Root metabolites of two alfalfa (Medicago sativa) cultivars after 7 days of drought, negative-mode LC-MS

Seedlings of the drought-resistant alfalfa cultivar WL168 and the drought-sensitive cultivar Ganon 3 were grown in soil and vermiculite. After 30 days they were left unwatered for 7 days until soil relative water content fell to 12-15%. Roots were then frozen, and methanol extracts were profiled by untargeted reverse-phase UPLC-QTOF mass spectrometry in negative ion mode. This page compares the two cultivars at the end of the drought.

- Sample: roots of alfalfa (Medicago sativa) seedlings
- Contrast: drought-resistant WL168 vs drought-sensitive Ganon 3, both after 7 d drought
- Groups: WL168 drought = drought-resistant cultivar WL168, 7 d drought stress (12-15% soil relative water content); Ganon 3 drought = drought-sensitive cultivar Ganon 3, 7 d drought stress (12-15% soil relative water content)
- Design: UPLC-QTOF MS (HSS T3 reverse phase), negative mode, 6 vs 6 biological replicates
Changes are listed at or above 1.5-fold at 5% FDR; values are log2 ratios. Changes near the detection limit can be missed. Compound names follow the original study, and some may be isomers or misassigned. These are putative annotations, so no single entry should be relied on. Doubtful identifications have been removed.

Of 37 compounds compared, 4 were higher and 6 lower in “WL168 drought” than in “Ganon 3 drought”.

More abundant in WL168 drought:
metabolite,log2 fold change,consistent replicates,q
6-Phosphogluconic acid,+1.4,6/6,0.0007
Aconitic acid,+1.4,6/6,1e-06
Rhamnose,+1.4,6/6,0.0002
Formononetin,+1.0,6/6,3e-06

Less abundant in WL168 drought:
name,log2 fold change,consistent replicates,q
LPE 18:1,-1.9,6/6,0.007
LPE 16:0,-1.7,6/6,0.01
Gluconic acid,-1.2,6/6,1e-06
Isoliquiritigenin,-1.2,6/6,0.007
Azelaic acid,-0.8,6/6,2e-05
1-O-Caffeoylglucose,-0.7,6/6,0.0006

Under drought, WL168 roots held more of the isoflavone formononetin, of the central-carbon metabolites 6-phosphogluconic acid and aconitic acid, and of rhamnose. They held less isoliquiritigenin, caffeoylglucose and the lysophospholipids LPE 18:1 and 16:0. All names come from database matching in an untargeted survey and should be treated as tentative.